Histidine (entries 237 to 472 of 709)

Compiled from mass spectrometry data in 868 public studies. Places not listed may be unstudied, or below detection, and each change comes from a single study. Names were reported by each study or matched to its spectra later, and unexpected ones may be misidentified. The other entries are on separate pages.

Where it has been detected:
  stomach (Homo sapiens)  1 study
  diabetic foot ulcer (Homo sapiens with Staphylococcus aureus)  1 study
  colon (Homo sapiens)  1 study
  THLE-2 cells (Homo sapiens)  1 study
  left atrial appendage (Homo sapiens)  1 study
  monocytes (Homo sapiens)  1 study
  thrombus (Homo sapiens)  1 study
  nasal mucosa (Homo sapiens)  1 study
  adipose tissue (Homo sapiens)  1 study
  skin fibroblasts (Homo sapiens)  1 study
  tear fluid (Homo sapiens)  1 study
  platelets (Homo sapiens)  1 study
  A549 cells (Homo sapiens with Alphainfluenzavirus influenzae)  1 study
  kidney (Homo sapiens)  1 study
  biliary organoids (Homo sapiens)  1 study
  Hep3B cells (Homo sapiens)  1 study
  gastric cancer cell lines (Homo sapiens)  1 study
  AGS cells (Homo sapiens with Helicobacter pylori)  1 study
  AGS cells (Homo sapiens with Helicobacter pylori with Latilactobacillus sakei)  1 study
  corneal epithelial cells (Homo sapiens)  1 study
  corneal epithelial cells (Homo sapiens with Panax notoginseng)  1 study
  A2780/DDP cells (Homo sapiens)  1 study
  breast (Homo sapiens)  1 study
  bronchial epithelial lining fluid (Homo sapiens)  1 study
  Ramos cells (Homo sapiens)  1 study
  B cells (Homo sapiens)  1 study
  B cells (Homo sapiens with Human gammaherpesvirus 4)  1 study
  PC-3M cells (Homo sapiens)  1 study
  ciPTEC cells (Homo sapiens)  1 study
  sweat (Homo sapiens)  1 study
  Calu-3 cells (Homo sapiens)  1 study
  skin (Homo sapiens)  1 study
  HEK293T cells (Homo sapiens)  1 study
  patient-derived xenograft tumor (Homo sapiens with Mus musculus)  1 study
  breast tumor (Homo sapiens)  1 study
  meconium (Homo sapiens)  1 study
  leukocytes (Homo sapiens)  1 study
  HepaRG cells (Homo sapiens)  1 study
  cerebrospinal fluid (Homo sapiens with Trypanosoma brucei)  1 study
  blood plasma (Homo sapiens with Trypanosoma brucei)  1 study
  U-87 MG cells (Homo sapiens)  1 study
  U-373MG cells (Homo sapiens)  1 study
  MIA PaCa-2 cells (Homo sapiens)  1 study
  SCC13 cells (Homo sapiens)  1 study
  semen (Homo sapiens)  1 study
  MCF-7 cells (Homo sapiens)  1 study
  HSC-3 cells (Homo sapiens)  1 study
  ciPTEC-14.4 cells (Homo sapiens)  1 study
  NCI-H295R cells (Homo sapiens)  1 study
  activated T cells (Homo sapiens)  1 study
  milk (Homo sapiens)  1 study
  skeletal muscle (Homo sapiens)  1 study
  glioblastoma xenograft (Homo sapiens with Mus musculus)  1 study
  nasal mucus (Homo sapiens)  1 study
  neuroepithelial stem cells (Homo sapiens)  1 study
  H9 embryonic stem cells (Homo sapiens)  1 study
  Jurkat cells (Homo sapiens)  1 study
  regulatory T cells (Homo sapiens)  1 study
  colorectum (Homo sapiens)  1 study
  OVCAR-8 cells (Homo sapiens)  1 study
  786-O cells (Homo sapiens)  1 study
  follicular fluid (Homo sapiens)  1 study
  lung (Homo sapiens)  1 study
  pancreas (Homo sapiens)  1 study
  Panc 10.05 cells (Homo sapiens)  1 study
  grain (Hordeum vulgare)  1 study
  ISE6 cells (Ixodes scapularis)  1 study
  ISE6 cells (Ixodes scapularis with Anaplasma phagocytophilum)  1 study
  ISE6 cells (Ixodes scapularis with Borrelia burgdorferi)  1 study
  ISE6 cells (Ixodes scapularis with Rickettsia buchneri)  1 study
  mycelium (Kitasatospora aureofaciens)  1 study
  cultured cells (Komagataella phaffii)  1 study
  cultured cells (Lactiplantibacillus plantarum)  1 study
  bud (Lycium barbarum)  1 study
  forewing (Lycorma delicatula)  1 study
  anterior insular cortex (Macaca fascicularis)  1 study
  parietal cortex (Macaca fascicularis)  1 study
  primary visual cortex (Macaca fascicularis)  1 study
  colon (Macaca fascicularis)  1 study
  blood plasma (Macaca fascicularis with Plasmodium knowlesi)  1 study
  bone marrow plasma (Macaca fascicularis with Plasmodium knowlesi)  1 study
  blood plasma (Macaca mulatta with Plasmodium coatneyi)  1 study
  bone marrow plasma (Macaca mulatta with Plasmodium knowlesi)  1 study
  cerebrospinal fluid (Macaca mulatta with Plasmodium knowlesi)  1 study
  hemolymph (Macrobrachium rosenbergii)  1 study
  flower bud (Malus domestica)  1 study
  root (Medicago sativa)  1 study
  leaf (Medicago sativa)  1 study
  seed (Medicago truncatula)  1 study
  cultured cells (Mesotaenium endlicherianum)  1 study
  intestinal contents (Micropterus salmoides)  1 study
  blood serum (Moschus berezovskii)  1 study
  bone marrow mesenchymal stromal cells (Mus musculus)  1 study
  glioblastoma (Mus musculus)  1 study
  duodenal contents (Mus musculus)  1 study
  jejunal contents (Mus musculus)  1 study
  ileal contents (Mus musculus)  1 study
  lung (Mus musculus with Aspergillus fumigatus)  1 study
  sperm (Mus musculus)  1 study
  skin (Mus musculus)  1 study
  blood (Mus musculus)  1 study
  dorsal skin (Mus musculus)  1 study
  B16 cells (Mus musculus)  1 study
  C2C12 cells (Mus musculus)  1 study
  bone marrow-derived dendritic cells (Mus musculus)  1 study
  oral squamous cell carcinoma (Mus musculus)  1 study
  femur (Mus musculus)  1 study
  heart left ventricle (Mus musculus)  1 study
  eosinophils (Mus musculus)  1 study
  feces (Mus musculus with Rhizopus microsporus)  1 study
  mammary tumor (Mus musculus)  1 study
  jejunum (Mus musculus)  1 study
  medial prefrontal cortex (Mus musculus)  1 study
  tumor-associated macrophages (Mus musculus)  1 study
  frontal lobe (Mus musculus)  1 study
  feces (Mus musculus with Limosilactobacillus fermentum)  1 study
  4T1 tumor (Mus musculus)  1 study
  KPC cells (Mus musculus)  1 study
  MSIE cells (Mus musculus)  1 study
  MC3T3-E1 cells (Mus musculus)  1 study
  intestine (Mus musculus)  1 study
  left ventricle (Mus musculus)  1 study
  mammary epithelial organoids (Mus musculus)  1 study
  liver tumor (Mus musculus)  1 study
  colorectal tumor (Mus musculus)  1 study
  subcutaneous adipose tissue (Mus musculus)  1 study
  lung (Mus musculus)  1 study
  J2 macrophages (Mus musculus)  1 study
  J2 macrophages (Mus musculus with Cowpox virus)  1 study
  gut contents (Mus musculus)  1 study
  intestinal contents (Mus musculus with Escherichia coli)  1 study
  NIH-3T3 cells (Mus musculus)  1 study
  small intestinal content (Mus musculus)  1 study
  lens (Mus musculus)  1 study
  lens fiber cells (Mus musculus)  1 study
  epididymal white adipose tissue (Mus musculus)  1 study
  visceral white adipose tissue (Mus musculus)  1 study
  forebrain (Mus musculus with Toxoplasma gondii)  1 study
  embryonic stem cells (Mus musculus)  1 study
  prostate (Mus musculus)  1 study
  fetal serum (Mus musculus)  1 study
  entorhinal cortex (Mus musculus)  1 study
  primary visual cortex (Mus musculus)  1 study
  embryonic fibroblasts (Mus musculus)  1 study
  uterus (Mus musculus)  1 study
  renal cortex (Mus musculus)  1 study
  renal medulla (Mus musculus)  1 study
  macrophages (Mus musculus)  1 study
  striatum (Mus musculus)  1 study
  articular cartilage (Mus musculus)  1 study
  bone marrow stromal cells (Mus musculus)  1 study
  bone marrow monocytes (Mus musculus)  1 study
  leaf (Nicotiana benthamiana)  1 study
  leaf (Nicotiana tabacum)  1 study
  cultured cells (Nostoc sp.)  1 study
  blood serum (Oreochromis niloticus)  1 study
  blood plasma (Oryctolagus cuniculus)  1 study
  longissimus dorsi muscle (Oryctolagus cuniculus)  1 study
  abdominal aorta (Oryctolagus cuniculus)  1 study
  developing grain (Oryza sativa)  1 study
  leaf (Oryza sativa)  1 study
  seed (Oryza sativa)  1 study
  blood plasma (Ovis aries)  1 study
  rumen contents (Ovis aries)  1 study
  milk (Ovis aries)  1 study
  root (Paeonia lactiflora)  1 study
  feces (Panthera tigris altaica)  1 study
  rhizome (Paris fargesii)  1 study
  rhizome (Paris forrestii)  1 study
  rhizome (Paris polyphylla)  1 study
  rhizome (Paris polyphylla var. yunnanensis)  1 study
  gill (Penaeus vannamei)  1 study
  hepatopancreas (Penaeus vannamei)  1 study
  mycelium (Penicillium italicum)  1 study
  root (Peucedanum praeruptorum)  1 study
  stem (Peucedanum praeruptorum)  1 study
  flower (Peucedanum praeruptorum)  1 study
  fruit (Peucedanum praeruptorum)  1 study
  mycelium (Phytophthora nicotianae)  1 study
  flower (Piper sarmentosum)  1 study
  fruit (Piper sarmentosum)  1 study
  root (Piper sarmentosum)  1 study
  stem (Piper sarmentosum)  1 study
  leaf (Pisum sativum)  1 study
  hemolymph (Plagiodera versicolora)  1 study
  root (Populus tremula × Populus tremuloides)  1 study
  cultured cells (Prochlorococcus marinus)  1 study
  cultured cells (Proteus mirabilis)  1 study
  root (Prunus mume with Prunus persica)  1 study
  root (Prunus mume)  1 study
  stem (Prunus mume)  1 study
  stem (Prunus mume with Prunus persica)  1 study
  cultured cells (Prymnesium polylepis)  1 study
  brain (Rattus norvegicus)  1 study
  colon (Rattus norvegicus)  1 study
  lung (Rattus norvegicus)  1 study
  kidney (Rattus norvegicus)  1 study
  myocardium (Rattus norvegicus)  1 study
  trigeminal nucleus caudalis (Rattus norvegicus)  1 study
  urine (Rattus norvegicus)  1 study
  left ventricle (Rattus norvegicus)  1 study
  hippocampus (Rattus norvegicus)  1 study
  CTX TNA2 cells (Rattus norvegicus)  1 study
  NRK-49F cells (Rattus norvegicus)  1 study
  callus (Rhododendron bailiense)  1 study
  bark (Salix integra)  1 study
  bark (Salix miyabeana)  1 study
  flower (Salix songarica)  1 study
  leaf (Salix songarica)  1 study
  bark (Salix × jiangsuensis)  1 study
  gill (Scapharca subcrenata)  1 study
  shoot (Secale cereale)  1 study
  intestine (Seriola dumerili)  1 study
  midgut (Sesamia inferens)  1 study
  liver (Silurus meridionalis)  1 study
  ovary (Solanum lycopersicum)  1 study
  shoot (Solanum tuberosum)  1 study
  leaf (Solanum tuberosum with Phytophthora infestans)  1 study
  seed (Sorghum bicolor)  1 study
  root (Sorghum bicolor)  1 study
  biofilm (Staphylococcus aureus)  1 study
  cultured cells (Streptococcus pneumoniae)  1 study
  cultured cells (Streptococcus pyogenes)  1 study
  cultured cells (Streptomyces clavuligerus)  1 study
  oocytes (Sus scrofa)  1 study
  cecal content (Sus scrofa)  1 study
  cervix (Sus scrofa)  1 study
  endometrium (Sus scrofa)  1 study
  jejunum (Sus scrofa)  1 study
  placenta (Sus scrofa)  1 study
  liver (Sus scrofa)  1 study
  feces (Sus scrofa)  1 study
  ileum (Sus scrofa)  1 study
  jejunal contents (Sus scrofa)  1 study
  IPEC-J2 cells (Sus scrofa)  1 study
  IPEC-J2 cells (Sus scrofa with Porcine epidemic diarrhea virus)  1 study